== CE 18:3 ==

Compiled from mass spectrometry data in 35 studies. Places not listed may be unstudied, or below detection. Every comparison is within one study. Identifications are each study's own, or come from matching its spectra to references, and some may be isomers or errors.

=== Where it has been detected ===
- blood plasma (Homo sapiens)  12 studies
- blood serum (Homo sapiens)  5 studies
- liver (Mus musculus)  2 studies
- blood plasma (Gadus morhua)  1 study
- blood serum (Gallus gallus)  1 study
- blood (Homo sapiens)  1 study
- Huh7 cells (Homo sapiens)  1 study
- skeletal muscle (Homo sapiens)  1 study
- heart left ventricle (Homo sapiens)  1 study
- colorectal tumor (Homo sapiens)  1 study
- OVCAR-8 cells (Homo sapiens)  1 study
- EO771 cells (Mus musculus)  1 study
- heart (Mus musculus)  1 study
- milk (Mus musculus)  1 study
- brown adipose tissue (Mus musculus)  1 study
- kidney (Mus musculus)  1 study
- blood plasma (Mus musculus)  1 study
- retina (Mus musculus)  1 study
- liver (Rattus norvegicus)  1 study
- blubber (Tursiops truncatus)  1 study

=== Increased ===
- EDTA blood plasma of adults; 6-month convalescence vs acute COVID-19: 1.9× (n=117)

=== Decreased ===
- EDTA blood plasma of adults; acute COVID-19 (at hospital admission) vs healthy controls: 1.5× (n=28)
- liver of high-fat-diet-fed Sprague Dawley rats; OPC-163493 4 mg/kg/day (2 weeks) vs vehicle, both on a high-fat diet: 1.7× (n=18)
- human OVCAR-8 ovarian carcinoma cells; MMD re-expression vs empty vector, both in MMD knockout: 1.6× (n=3)